**Glycerolipids and sphinganine in ASN2-deleted versus wild-type Candida glabrata after 3 h in DMEM**

Candida glabrata lacking ASN2, the gene for asparagine synthetase, was compared with the wild-type strain CBS138. Both were grown to stationary phase in YPD and then incubated for 3 h at 37 °C in DMEM. DMEM contains no asparagine, so the deletion mutant is starved of this amino acid under these conditions. Lipids were measured by targeted LC-MS/MS in positive ion mode.

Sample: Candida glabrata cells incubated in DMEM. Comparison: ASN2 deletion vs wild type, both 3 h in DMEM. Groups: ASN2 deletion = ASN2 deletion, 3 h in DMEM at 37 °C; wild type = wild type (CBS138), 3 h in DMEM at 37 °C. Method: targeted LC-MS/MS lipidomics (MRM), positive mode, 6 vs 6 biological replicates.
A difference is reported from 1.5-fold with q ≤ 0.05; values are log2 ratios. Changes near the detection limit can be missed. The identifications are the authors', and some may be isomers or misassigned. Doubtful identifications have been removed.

Of 13 compounds compared, 11 were higher and 1 lower in “ASN2 deletion” than in “wild type”.

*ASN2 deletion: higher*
- DG 16:0_18:0 — +3.3, 6/6 agree
- DG 16:0_16:0 — +2.5, 6/6 agree
- DG 18:0_18:1 — +1.5, 6/6 agree
- MG 16:0 — +1.4, 6/6 agree
- DG 16:0_18:1 — +1.4, 6/6 agree
- DG 16:0_16:1 — +1.3, 6/6 agree
- MG 18:0 — +1.3, 6/6 agree
- DG 16:1_16:1 — +1.1, 6/6 agree
- LPC 18:0 — +1.1, 6/6 agree
- DG 18:1_18:1 — +1.0, 6/6 agree
- DG 16:1_18:1 — +0.8, 6/6 agree

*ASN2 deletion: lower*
- Sphinganine — -2.6, 5/5 agree

Diacylglycerols and monoacylglycerols are higher in the mutant, and the largest rises are in fully saturated species such as DG 16:0_18:0 and DG 16:0_16:0. Sphinganine, an early intermediate of sphingolipid synthesis, falls sharply. Comparing an auxotrophic deletion with a prototrophic parent means that growth arrest from starvation may drive much of the difference.